Dihydrofolic acid

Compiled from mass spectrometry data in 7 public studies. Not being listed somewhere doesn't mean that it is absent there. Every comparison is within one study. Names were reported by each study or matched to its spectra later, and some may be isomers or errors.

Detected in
young adult (Caenorhabditis elegans)	1 study
cultured cells (Escherichia coli)	1 study
SCC13 cells (Homo sapiens)	1 study
THP-1 cells (Homo sapiens)	1 study
HepG2 cells (Homo sapiens)	1 study
liver (Mus musculus)	1 study
cultured cells (Streptomyces coelicolor)	1 study